Title: Metabolites in feces of saline-gavaged control mice (negative-ion LC-MS)

Feces were collected from mice given a daily oral gavage of physiological saline. These animals are the control group in a study of a human-derived Limosilactobacillus fermentum strain (M5e) that lowers blood urate in mice. The study links the strain to greater urate export into the colon through the transporter ABCG2. Fecal metabolites were extracted in methanol and profiled by untargeted reversed-phase LC-MS in negative-ion mode.

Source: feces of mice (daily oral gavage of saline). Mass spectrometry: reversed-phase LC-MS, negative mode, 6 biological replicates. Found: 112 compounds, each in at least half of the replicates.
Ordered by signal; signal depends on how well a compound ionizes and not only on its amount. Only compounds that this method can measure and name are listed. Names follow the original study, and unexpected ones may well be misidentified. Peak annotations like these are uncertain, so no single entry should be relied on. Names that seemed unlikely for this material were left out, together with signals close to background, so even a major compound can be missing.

Deoxycholic acid; Palmitic acid; FA 20:4; Docosahexaenoic acid; EPA; 3,7-Dihydroxy-12-oxocholanoic acid; Dihydroferulic acid; 10-Hydroxystearic acid; Isolithocholic acid; LPE 16:0; Equol; 13-HODE; FA 20:3; Leucine.
LPG 16:0; LPC 16:0; Docosapentaenoic acid; PE 16:0_18:2; Enterolactone; O-Desmethylangolensin; LPG 18:1; Ferulic acid; 12,13-DiHOME; Succinic acid; Azelaic acid; Phenyllactic acid; LPE 18:2; LPE 18:0.
LPC 18:1; LPE 18:1; Pantothenic acid; LPC 18:0; 2-Methylbutyric acid; PE 18:1_18:2; Ile-Ile; FA 20:2; Tryptophan; Phenylacetic acid; 3-Hydroxymyristic acid; Ile-Phe; 3-Hydroxy-3-methylglutaric acid; 3-(3-Hydroxyphenyl)-3-hydroxypropanoic acid.
Tyrosine; Ethylmalonic acid; Xanthine; Hippuric acid; i-Urobilin; LPE 16:1; LPI 16:0; Taurine; LPI 18:1; Ketoleucine; 2-Hydroxyphenylacetic acid; 3-Hydroxyoctanoic acid; Indolelactic acid; LPI 18:0.
Hexanoylglycine; Glutamic acid; 3-Hydroxydodecanoic acid; Asn-Pro; Taurodeoxycholic acid; Caproic acid; Inosine; Catechol; LPE 20:4; 2-Hydroxyglutaric acid; Ile-Tyr; LPI 18:2; 4-Hydroxybenzoic acid; Pyroglutamic acid.
Orotic acid; Ala-Phe; PE 16:0_16:1; Glutamine; Guanosine; Guanine; Methionine; Glutaric acid; Leu-Lys; Glu-Val; N-Acetylneuraminic acid; Catechol sulfate; Indole-3-propionic acid; Gluconic acid.
Gly-Leu; Asn-Ile; Ala-Leu; Ile-Thr; Histidine; Glycocholic acid; LPI 20:4; Isobutyrylglycine; Threonine; Nicotinic acid; Xanthosine; N-Acetylglutamic acid; Leu-Glu; Aspartic acid.
Citrulline; Glyceric acid; Malic acid; GMP; Ala-Met; Urocanic acid; Gly-Met; Pipecolic acid; Citric acid; UMP; AMP; Lys-Val; CMP; Arg-Val.

The bacterially formed secondary bile acid deoxycholic acid ranks first, ahead of long-chain and polyunsaturated fatty acids. Equol, enterolactone and O-desmethylangolensin are gut-bacterial products of dietary isoflavones and lignans, most likely from plant material in the chow.